GlcCer 18:1;O2/22:0

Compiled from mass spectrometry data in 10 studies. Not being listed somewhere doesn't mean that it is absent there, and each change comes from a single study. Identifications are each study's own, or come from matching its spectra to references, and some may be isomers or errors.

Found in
- blood serum (Homo sapiens)	3 studies
- lung (Canis lupus familiaris)	1 study
- lung (Canis lupus familiaris with Toxocara canis)	1 study
- blood plasma (Homo sapiens)	1 study
- epidermis (Mus musculus)	1 study
- liver (Mus musculus)	1 study
- heart (Mus musculus)	1 study
- macrophages (Mus musculus)	1 study
- abdominal subcutaneous adipose tissue (Sus scrofa)	1 study
- perivascular adipose tissue (Sus scrofa)	1 study
- bone marrow adipose tissue (Sus scrofa)	1 study
- mesenteric adipose tissue (Sus scrofa)	1 study
- epicardial adipose tissue (Sus scrofa)	1 study
- omental adipose tissue (Sus scrofa)	1 study
- subcutaneous adipose tissue (Sus scrofa)	1 study
- intermuscular adipose tissue (Sus scrofa)	1 study
- mammary adipose tissue (Sus scrofa)	1 study
- pericardial adipose tissue (Sus scrofa)	1 study
- perirenal adipose tissue (Sus scrofa)	1 study
- retroperitoneal adipose tissue (Sus scrofa)	1 study
- spleen-associated adipose tissue (Sus scrofa)	1 study